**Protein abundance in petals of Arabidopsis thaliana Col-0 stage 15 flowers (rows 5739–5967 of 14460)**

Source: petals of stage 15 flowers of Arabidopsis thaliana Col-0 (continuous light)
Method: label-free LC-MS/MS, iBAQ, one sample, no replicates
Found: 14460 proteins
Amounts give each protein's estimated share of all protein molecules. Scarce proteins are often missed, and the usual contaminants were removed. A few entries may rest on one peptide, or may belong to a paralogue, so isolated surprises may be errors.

| rank | gene | description | abundance (ppm) |
| --- | --- | --- | --- |
| 5739 | PDE338 | Protein PIGMENT DEFECTIVE 338, chloroplastic | 13 |
| 5740 | PSA2 | Protein PHOTOSYSTEM I ASSEMBLY 2, chloroplastic | 13 |
| 5741 | PME64 | Probable pectinesterase/pectinesterase inhibitor 64 | 13 |
| 5742 | BGLU26 | Beta-glucosidase 26, peroxisomal | 13 |
| 5743 | At5g65250 | Transmembrane protein | 13 |
| 5744 | CXE4 | Probable carboxylesterase 4, mitochondrial | 13 |
| 5745 | STN8 | Serine/threonine-protein kinase STN8, chloroplastic | 13 |
| 5746 | UBP26 | Ubiquitin carboxyl-terminal hydrolase 26 | 13 |
| 5747 | At3g15800 | glucan endo-1,3-beta-D-glucosidase | 13 |
| 5748 | At1g12800 | Uncharacterized protein At1g12800 | 13 |
| 5749 | PIRL1 | Plant intracellular Ras-group-related LRR protein 1 | 13 |
| 5750 | DER2.2 | Derlin-2.2 | 13 |
| 5751 | At5g21950 | Alpha/beta-Hydrolases superfamily protein | 13 |
| 5752 | At5g64690 | Uncharacterized protein | 13 |
| 5753 | At3g62140 | FAM192A/Fyv6 N-terminal domain-containing protein | 13 |
| 5754 | JOX3 | Jasmonate-induced oxygenase 3 | 13 |
| 5755 | AHL14 | AT-hook motif nuclear-localized protein 14 | 13 |
| 5756 | At4g12230 | Maspardin | 13 |
| 5757 | At5g58005 | Cytochrome c oxidase, subunit Vib family protein | 13 |
| 5758 | At1g29030 | Apoptosis inhibitory protein 5 (API5) | 13 |
| 5759 | At5g35680 | Eukaryotic translation initiation factor 4C | 13 |
| 5760 | TYW1 | S-adenosyl-L-methionine-dependent tRNA 4-demethylwyosine synthase | 13 |
| 5761 | CID3 | Polyadenylate-binding protein-interacting protein 3 | 13 |
| 5762 | PDV2 | Plastid division protein PDV2 | 13 |
| 5763 | LPEAT1 | Lysophospholipid acyltransferase LPEAT1 | 13 |
| 5764 | UBA1A | UBP1-associated proteins 1A | 13 |
| 5765 | At1g60620 | DNA-directed RNA polymerases I and III subunit RPAC1 | 13 |
| 5766 | PHF1 | SEC12-like protein 1 | 13 |
| 5767 | At5g06770 | Zinc finger CCCH domain-containing protein 52 | 13 |
| 5768 | AT1G80620 |  | 13 |
| 5769 | LTPG7 | Non-specific lipid transfer protein GPI-anchored 7 | 13 |
| 5770 | CKL11 | Casein kinase 1-like protein 11 | 13 |
| 5771 | At2g37680 | Glucose-induced degradation-like protein | 13 |
| 5772 | NBR1 | Protein NBR1 homolog | 13 |
| 5773 | At5g28237 | Tryptophan synthase | 13 |
| 5774 | SIA2 | Sialyltransferase-like protein 2 | 13 |
| 5775 | LSM3A | Sm-like protein LSM3A | 13 |
| 5776 | At5g13200 | GEM-like protein 5 | 13 |
| 5777 | LIL3.1 | Light-harvesting complex-like protein 3 isotype 1, chloroplastic | 13 |
| 5778 | At2g40800 | (thale cress) hypothetical protein | 13 |
| 5779 | CHR12 | Probable ATP-dependent DNA helicase CHR12 | 13 |
| 5780 | At4g37660 | AT4g37660/F19F18_150 | 13 |
| 5781 | POLA2 |  | 13 |
| 5782 | S40-1 | Protein S40-1 | 13 |
| 5783 | MED6 | Mediator of RNA polymerase II transcription subunit 6 | 13 |
| 5784 | PANK1 | Pantothenate kinase 1 | 13 |
| 5785 | ACR3 | ACT domain-containing protein ACR3 | 13 |
| 5786 | P23-2 | Co-chaperone protein p23-2 | 13 |
| 5787 | At1g70160 | Uncharacterized protein At1g70160 | 13 |
| 5788 | ADF5 | Actin-depolymerizing factor 5 | 13 |
| 5789 | At4g31860 | Probable protein phosphatase 2C 60 | 13 |
| 5790 | At2g18400 | Putative ribosomal protein L6 | 13 |
| 5791 | At3g46750 | Low-temperature-induced protein | 13 |
| 5792 | At5g55860 | WEB family protein At5g55860 | 13 |
| 5793 | TGD1 | Protein TRIGALACTOSYLDIACYLGLYCEROL 1, chloroplastic | 13 |
| 5794 | At2g40780 | Nucleic acid-binding, OB-fold-like protein | 13 |
| 5795 | MPK16 | Mitogen-activated protein kinase 16 | 13 |
| 5796 | TGD4 | Protein TRIGALACTOSYLDIACYLGLYCEROL 4, chloroplastic | 13 |
| 5797 | UKL3 | Uridine kinase-like protein 3 | 13 |
| 5798 | VTE6 | Protein VTE6, chloroplastic | 13 |
| 5799 | At1g57770 | FAD/NAD(P)-binding oxidoreductase family protein | 13 |
| 5800 | EXL5 | Protein EXORDIUM-like 5 | 13 |
| 5801 | At5g17210 | Transmembrane protein | 13 |
| 5802 | At2g17350 | At2g17350 | 13 |
| 5803 | rpl32 | Large ribosomal subunit protein bL32c | 13 |
| 5804 | At1g12200 | Flavin-containing monooxygenase FMO GS-OX-like 2 | 13 |
| 5805 | At4g33080 | non-specific serine/threonine protein kinase | 13 |
| 5806 | At4g21010 | Transcription initiation factor IIE subunit beta | 13 |
| 5807 | UKL1 | Uridine/cytidine kinase UKL1, chloroplastic | 13 |
| 5808 | BGAL12 | Beta-galactosidase 12 | 13 |
| 5809 | AIR9 | 187-kDa microtubule-associated protein AIR9 | 13 |
| 5810 | ATJ16 | Chaperone protein dnaJ 16 | 13 |
| 5811 | At5g58730 | Inositol 3-kinase | 13 |
| 5812 | RRP44A | Exosome complex exonuclease RRP44 homolog A | 13 |
| 5813 | At3g23540 | Serine aminopeptidase S33 domain-containing protein | 13 |
| 5814 | AT4G16330 |  | 13 |
| 5815 | ATG4A | Cysteine protease ATG4a | 13 |
| 5816 | CLPX3 | CLP protease regulatory subunit CLPX3, mitochondrial | 13 |
| 5817 | DCP2 | mRNA-decapping enzyme subunit 2 | 13 |
| 5818 | At5g61530 | Uncharacterized Rho GTPase-activating protein At5g61530 | 13 |
| 5819 | SBH1 | Sphinganine C4-monooxygenase 1 | 13 |
| 5820 | EXL1 | Protein EXORDIUM-like 1 | 13 |
| 5821 | RIC7 |  | 13 |
| 5822 | TNO1 | Trans-Golgi network-localized SYP41-interacting protein 1 | 13 |
| 5823 | NDA2 | Internal alternative NAD(P)H-ubiquinone oxidoreductase A2, mitochondrial | 13 |
| 5824 | OXA1 | Mitochondrial inner membrane protein OXA1 | 13 |
| 5825 | At3g13150 | Pentatricopeptide repeat-containing protein At3g13150 | 13 |
| 5826 | DRT111 | DNA-damage-repair/toleration protein 111 | 13 |
| 5827 | ILL6 | IAA-amino acid hydrolase ILR1-like 6 | 13 |
| 5828 | At2g28440 | En/Spm-like transposon protein | 13 |
| 5829 | At1g73240 | Nucleoporin protein Ndc1-Nup protein | 13 |
| 5830 | HCS1 | Biotin--protein ligase 1, chloroplastic | 13 |
| 5831 | At2g36885 | Expressed protein | 13 |
| 5832 | BET12 | Bet1-like SNARE 1-2 | 13 |
| 5833 | AT5G10200 |  | 13 |
| 5834 | GK-2 | Guanylate kinase 2 | 13 |
| 5835 | At1g68220 | Aerobic coproporphyrinogen-III oxidase (DUF1218) | 13 |
| 5836 | At1g48950 | Uncharacterized protein | 13 |
| 5837 | At5g51220 | Uncharacterized protein At5g51220 | 13 |
| 5838 | SNAP33 | SNAP25 homologous protein SNAP33 | 13 |
| 5839 | AT4G25150 |  | 13 |
| 5840 | AT5G42760 |  | 13 |
| 5841 | SAP2 | Zinc finger A20 and AN1 domain-containing stress-associated protein 2 | 13 |
| 5842 | EFL2 | Protein ELF4-LIKE 2 | 13 |
| 5843 | CERK1 | Chitin elicitor receptor kinase 1 | 13 |
| 5844 | XYN3 | Endo-1,4-beta-xylanase 3 | 13 |
| 5845 | At2g39420 | Putative phospholipase | 13 |
| 5846 | CAMTA3 | Calmodulin-binding transcription activator 3 | 13 |
| 5847 | At2g48020 | Sugar transporter ERD6-like 7 | 13 |
| 5848 | At4g08240 | At4g08240 | 13 |
| 5849 | At5g48440 | FAD-dependent oxidoreductase domain-containing protein 1 | 13 |
| 5850 | At1g14310 | F14L17.7 protein | 13 |
| 5851 | TPR2 |  | 13 |
| 5852 | At3g51580 | (thale cress) hypothetical protein | 13 |
| 5853 | PGPP1 | Phosphatidylglycerophosphate phosphatase 1, chloroplastic/mitochondrial | 13 |
| 5854 | AT3G01750 |  | 13 |
| 5855 | CSLC6 | Probable xyloglucan glycosyltransferase 6 | 13 |
| 5856 | PAH2 | Phosphatidate phosphatase PAH2 | 13 |
| 5857 | At3g56820 | AT3g56820/T8M16_150 | 12 |
| 5858 | CYP83B1 | Cytochrome P450 83B1 | 12 |
| 5859 | At5g59250 | D-xylose-proton symporter-like 3, chloroplastic | 12 |
| 5860 | At1g06500 | AT1G06500 protein | 12 |
| 5861 | At2g29590 | Acyl-coenzyme A thioesterase 13 | 12 |
| 5862 | At1g21370 | (thale cress) hypothetical protein | 12 |
| 5863 | IRX14 | Beta-1,4-xylosyltransferase IRX14 | 12 |
| 5864 | At2g04650 | Uncharacterized protein | 12 |
| 5865 | CYP86A7 | Cytochrome P450 86A7 | 12 |
| 5866 | At1g07830 | Large ribosomal subunit protein uL29m | 12 |
| 5867 | SCPL10 | Serine carboxypeptidase-like 10 | 12 |
| 5868 | AT5G42070 |  | 12 |
| 5869 | FGT1 | Protein FORGETTER 1 | 12 |
| 5870 | CYP81K1 |  | 12 |
| 5871 | At1g20410 | tRNA pseudouridine(55) synthase | 12 |
| 5872 | DET2 | Steroid 5-alpha-reductase DET2 | 12 |
| 5873 | AT3G53080 |  | 12 |
| 5874 | At1g20770 | Vacuolar ATPase assembly protein VMA22 | 12 |
| 5875 | SYP43 | Syntaxin-43 | 12 |
| 5876 | At1g67600 | Acid phosphatase/vanadium-dependent haloperoxidase-related protein | 12 |
| 5877 | TAF4B | Transcription initiation factor TFIID subunit 4b | 12 |
| 5878 | ESP3 | Pre-mRNA-splicing factor ATP-dependent RNA helicase DEAH1 | 12 |
| 5879 | At1g26520 | CobW C-terminal domain-containing protein | 12 |
| 5880 | GRIK2 | Serine/threonine-protein kinase GRIK2 | 12 |
| 5881 | LTPG12 | Non-specific lipid transfer protein GPI-anchored 12 | 12 |
| 5882 | At5g53800 | Uncharacterized protein | 12 |
| 5883 | SKIP16 | F-box protein SKIP16 | 12 |
| 5884 | HDA6 | Histone deacetylase 6 | 12 |
| 5885 | TOR1 | Microtubule-associated protein TORTIFOLIA1 | 12 |
| 5886 | At1g06060 | LisH and RanBPM domains containing protein | 12 |
| 5887 | At5g16120 | Serine aminopeptidase S33 domain-containing protein | 12 |
| 5888 | At4g30500 | Uncharacterized protein AT4g30500 | 12 |
| 5889 | At2g39980 | (thale cress) hypothetical protein | 12 |
| 5890 | CYCT1-5 | Cyclin-T1-5 | 12 |
| 5891 | At5g05100 | (thale cress) hypothetical protein | 12 |
| 5892 | ORP1C | Oxysterol-binding protein-related protein 1C | 12 |
| 5893 | At2g28360 | SIT4 phosphatase-associated family protein | 12 |
| 5894 | At1g20540 | Transducin/WD40 repeat-like superfamily protein | 12 |
| 5895 | MOCS3 | Adenylyltransferase and sulfurtransferase MOCS3 | 12 |
| 5896 | CPL2 | RNA polymerase II C-terminal domain phosphatase-like 2 | 12 |
| 5897 | At2g24580 | Probable sarcosine oxidase | 12 |
| 5898 | JMJ21 | Lysine-specific demethylase JMJ21 | 12 |
| 5899 | At5g67350 | At5g67350 | 12 |
| 5900 | At1g71070 | At1g71070/F23N20_6 | 12 |
| 5901 | VTE7 | Alpha/beta hydrolase domain-containing protein VTE7 | 12 |
| 5902 | At5g10060 | Uncharacterized protein At5g10060 | 12 |
| 5903 | PP2CA | Protein phosphatase 2C 37 | 12 |
| 5904 | HSCB | Iron-sulfur cluster co-chaperone protein HscB homolog | 12 |
| 5905 | At3g13510 | (thale cress) hypothetical protein | 12 |
| 5906 | VAD1 | Protein VASCULAR ASSOCIATED DEATH 1, chloroplastic | 12 |
| 5907 | HIPP33 | Heavy metal-associated isoprenylated plant protein 33 | 12 |
| 5908 | NRPB7 | DNA-directed RNA polymerase II subunit 7 | 12 |
| 5909 | CB5LP | Cytochrome B5-like protein | 12 |
| 5910 | At3g25400 | dCTP pyrophosphatase 1 | 12 |
| 5911 | AT2G39210 |  | 12 |
| 5912 | PPR336 | Small ribosomal subunit protein mS86 (rPPR1) | 12 |
| 5913 | At1g04040 | At1g04040/F21M11_2 | 12 |
| 5914 | At1g20430 | Uncharacterized protein | 12 |
| 5915 | NUP43 | Nuclear pore complex protein NUP43 | 12 |
| 5916 | At1g12380 | DUF7963 domain-containing protein | 12 |
| 5917 | RAF1.2 | Rubisco accumulation factor 1.2, chloroplastic | 12 |
| 5918 | At5g66150 | Probable alpha-mannosidase At5g66150 | 12 |
| 5919 | At3g50790 | Putative LEA protein | 12 |
| 5920 | GBSS1 | Granule-bound starch synthase 1, chloroplastic/amyloplastic | 12 |
| 5921 | POB1 | BTB/POZ domain-containing protein POB1 | 12 |
| 5922 | ABCG34 | ABC transporter G family member 34 | 12 |
| 5923 | SETH3 | Probable arabinose 5-phosphate isomerase | 12 |
| 5924 | ADT6 | Arogenate dehydratase/prephenate dehydratase 6, chloroplastic | 12 |
| 5925 | UBP2 | Ubiquitin carboxyl-terminal hydrolase 2 | 12 |
| 5926 | SQD2 | Sulfoquinovosyl transferase SQD2 | 12 |
| 5927 | At4g10000 | Thioredoxin family protein | 12 |
| 5928 | CYCL1-1 | Cyclin-L1-1 | 12 |
| 5929 | ICR1 | Interactor of constitutive active ROPs 1 | 12 |
| 5930 | PGPS1 | CDP-diacylglycerol--glycerol-3-phosphate 3-phosphatidyltransferase 1, chloroplastic/mitochondrial | 12 |
| 5931 | At3g05520 | F-actin-capping protein subunit alpha | 12 |
| 5932 | At4g29240 | Cell wall hydroxyproline-rich glycoprotein | 12 |
| 5933 | PILS5 | Protein PIN-LIKES 5 | 12 |
| 5934 | At5g08650 | Translation factor GUF1 homolog, chloroplastic | 12 |
| 5935 | LCV2 | Protein LIKE COV 2 | 12 |
| 5936 | APUM5 | Pumilio homolog 5 | 12 |
| 5937 | MENB | 1,4-dihydroxy-2-naphthoyl-CoA synthase, peroxisomal | 12 |
| 5938 | At3g14090 | Exocyst subunit Exo70 family protein | 12 |
| 5939 | At1g62600 | Flavin-containing monooxygenase FMO GS-OX-like 4 | 12 |
| 5940 | A39 | Aspartic proteinase 39 | 12 |
| 5941 | PRA1F4 | PRA1 family protein F4 | 12 |
| 5942 | At5g57040 | VOC domain-containing protein | 12 |
| 5943 | 4CLL2 | 4-coumarate--CoA ligase-like 2 | 12 |
| 5944 | CAT8 | Cationic amino acid transporter 8, vacuolar | 12 |
| 5945 | At4g36530 | AT4G36530 protein | 12 |
| 5946 | PCMP-H66 | Pentatricopeptide repeat-containing protein At2g15690, mitochondrial | 12 |
| 5947 | AAC3 | ADP,ATP carrier protein 3, mitochondrial | 12 |
| 5948 | At3g58180 | Deoxyhypusine hydroxylase | 12 |
| 5949 | CYTB5-C | Cytochrome B5 isoform C | 12 |
| 5950 | At2g27830 | Expressed protein | 12 |
| 5951 | NUP88 | Nuclear pore complex protein NUP88 | 12 |
| 5952 | At1g50450 | Saccharopine dehydrogenase NADP binding domain-containing protein | 12 |
| 5953 | At1g62450 | Rho GDP-dissociation inhibitor 1 | 12 |
| 5954 | At1g35220 | FAM91 carboxy-terminus protein | 12 |
| 5955 | THO5B | THO complex subunit 5B | 12 |
| 5956 | At3g03940 | Putative casein kinase | 12 |
| 5957 | At4g35560 | Uncharacterized protein At4g35560 | 12 |
| 5958 | At2g31800 | Protein kinase domain-containing protein | 12 |
| 5959 | At3g02930 | WEB family protein At3g02930, chloroplastic | 12 |
| 5960 | ATILP1 |  | 12 |
| 5961 | AAA1 | Katanin p60 ATPase-containing subunit A1 | 12 |
| 5962 | AT4G16200 |  | 12 |
| 5963 | At2g43320 | (thale cress) hypothetical protein | 12 |
| 5964 | CYP71B5 | Cytochrome P450 71B5 | 12 |
| 5965 | DMR6 | Protein DOWNY MILDEW RESISTANCE 6 | 12 |
| 5966 | RH46 | DEAD-box ATP-dependent RNA helicase 46 | 12 |
| 5967 | At4g31570 | Nucleoporin | 12 |